Lipids detected in human HCT116 colorectal cancer cells by positive-mode reverse-phase LC-MS

HCT116 colorectal cancer cells were profiled by untargeted reverse-phase lipidomics in positive ion mode, which suits choline-containing lipids and sphingolipids such as phosphatidylcholine, sphingomyelin and ceramide. Samples came from control cells, USP35-knockdown cells and USP35-knockdown cells re-expressing fatty acid synthase (FASN). USP35 is a deubiquitinase that stabilises FASN, and the study connects it to membrane lipid saturation and ferroptosis resistance.

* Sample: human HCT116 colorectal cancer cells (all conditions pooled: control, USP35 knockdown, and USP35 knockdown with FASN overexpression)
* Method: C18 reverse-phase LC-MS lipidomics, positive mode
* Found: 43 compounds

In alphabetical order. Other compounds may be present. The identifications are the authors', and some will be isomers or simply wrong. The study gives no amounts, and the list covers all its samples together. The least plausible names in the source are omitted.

* Cer 18:0;O2/22:0
* Cer 18:0;O2/24:1
* Cer 18:1;O2/16:0
* Cer 18:1;O2/20:0
* Cer 18:1;O2/22:0
* Cer 18:1;O2/24:0
* Cer 18:1;O2/24:1
* HexCer 18:1;O2/16:0
* HexCer 18:1;O2/22:0
* LPC 16:0
* LPC O-18:0
* LPC O-18:1
* LPC P-16:0
* LPC P-18:0
* LPE 16:0
* LPE 18:0
* PC 18:1_18:2
* PC 32:1
* PC 32:2
* PC 34:1
* PC 38:6
* PC 40:6
* PC O-32:0
* PC O-32:1
* PC O-34:0
* PC O-34:1
* PC O-34:2
* PC O-38:6
* PC P-36:1
* PC P-38:4
* PE P-18:0/20:4
* SM 32:0;O2
* SM 32:1;O2
* SM 33:1;O2
* SM 34:0;O2
* SM 34:2;O2
* SM 36:0;O2
* SM 36:1;O2
* SM 36:2;O2
* SM 38:1;O2
* SM 40:2;O2
* SM 41:1;O2
* SM 42:3;O2

Sphingolipids are well represented: ceramides and hexosylceramides with long and very-long acyl chains (16:0 to 24:1), and sphingomyelins spanning 32 to 42 carbons. Ether-linked and plasmalogen phosphatidylcholines also appear along with several lysophosphatidylcholines. The list pools all three conditions.